**Hippocampal metabolites in rats after middle cerebral artery occlusion, with and without Buyang Huanwu decoction**

Male Sprague-Dawley rats underwent middle cerebral artery occlusion, which blocks blood flow to part of the forebrain and models ischaemic stroke. Some of these rats received Buyang Huanwu decoction, a traditional Chinese herbal formula based mainly on Astragalus root. Hippocampi were collected seven days after surgery from untreated and treated rats and from control rats without occlusion, and profiled by untargeted positive-mode LC-MS.

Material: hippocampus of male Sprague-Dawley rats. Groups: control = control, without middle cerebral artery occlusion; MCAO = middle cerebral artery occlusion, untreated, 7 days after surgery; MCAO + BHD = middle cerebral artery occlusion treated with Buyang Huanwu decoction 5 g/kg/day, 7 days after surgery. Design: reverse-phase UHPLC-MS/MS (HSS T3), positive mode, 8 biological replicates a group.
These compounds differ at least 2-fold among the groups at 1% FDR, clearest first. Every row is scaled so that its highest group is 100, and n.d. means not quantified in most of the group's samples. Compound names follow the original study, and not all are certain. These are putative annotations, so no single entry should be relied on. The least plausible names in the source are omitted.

| name | control | MCAO | MCAO + BHD |
| --- | --- | --- | --- |
| Carnitine | 97 | 100 | 39 |
| CAR 2:0 | 100 | 61 | 30 |
| CAR 16:0 | 90 | 100 | 33 |
| CAR 4:0 | 100 | 78 | 39 |
| LPC P-18:1 | 79 | 100 | 32 |

Free carnitine, acetylcarnitine, butyrylcarnitine and palmitoylcarnitine are all lowest in the decoction-treated rats, at roughly a third of the peak level. Acetylcarnitine and butyrylcarnitine are also somewhat lower in untreated occluded rats than in controls. Carnitines carry fatty acids into mitochondria, so this coherent shift points to altered fatty-acid handling, though the decoction is a complex plant mixture.